**PE P-16:0_16:1**

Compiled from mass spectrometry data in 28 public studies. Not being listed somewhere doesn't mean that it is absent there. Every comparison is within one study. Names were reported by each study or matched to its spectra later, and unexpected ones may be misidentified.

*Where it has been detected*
A549 cells (Homo sapiens) [2 studies]
BmN cells (Bombyx mori) [1 study]
HCT116 cells (Homo sapiens) [1 study]
Huh7 cells (Homo sapiens) [1 study]
iPSC-derived brain organoids (Homo sapiens) [1 study]
colorectal tumor (Homo sapiens) [1 study]
HEC-1-B cells (Homo sapiens) [1 study]
A549 cells (Homo sapiens with Alphainfluenzavirus influenzae) [1 study]
786-O xenograft tumor (Homo sapiens with Mus musculus) [1 study]
cortical organoids (Homo sapiens) [1 study]
saliva (Homo sapiens) [1 study]
urine (Homo sapiens) [1 study]
gingiva (Homo sapiens) [1 study]
PANC-1 cells (Homo sapiens) [1 study]
SW1990 cells (Homo sapiens) [1 study]
breast cancer cell lines (Homo sapiens) [1 study]
BV-2 cells (Mus musculus) [1 study]
spleen B cells (Mus musculus) [1 study]
skin (Mus musculus) [1 study]
colon (Mus musculus) [1 study]
C2C12 cells (Mus musculus) [1 study]
brain (Mus musculus) [1 study]
colon contents (Mus musculus) [1 study]
colon contents (Mus musculus with Trichinella spiralis) [1 study]
alveolar macrophages (Mus musculus) [1 study]
liver (Mus musculus) [1 study]
longissimus dorsi muscle (Ovis aries) [1 study]
skeletal muscle satellite cells (Ovis aries) [1 study]
hippocampus (Rattus norvegicus) [1 study]
oocytes (Sus scrofa) [1 study]
abdominal subcutaneous adipose tissue (Sus scrofa) [1 study]
perivascular adipose tissue (Sus scrofa) [1 study]
bone marrow adipose tissue (Sus scrofa) [1 study]
mesenteric adipose tissue (Sus scrofa) [1 study]
epicardial adipose tissue (Sus scrofa) [1 study]
subcutaneous adipose tissue (Sus scrofa) [1 study]
intermuscular adipose tissue (Sus scrofa) [1 study]
mammary adipose tissue (Sus scrofa) [1 study]
pericardial adipose tissue (Sus scrofa) [1 study]
perirenal adipose tissue (Sus scrofa) [1 study]
spleen-associated adipose tissue (Sus scrofa) [1 study]

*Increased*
insulin adipogenic induction vs uninduced [cultured skeletal muscle satellite cells isolated from longissimus dorsi of 1-day-old Hu sheep]: 6.3× (n=6)

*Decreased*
ECI2 overexpression vs negative control vector [human HCT116 colorectal cancer cells]: 1.7× (n=3)
CHML knockout vs parental [human Huh7 hepatocellular carcinoma cells]: 1.5× (n=6)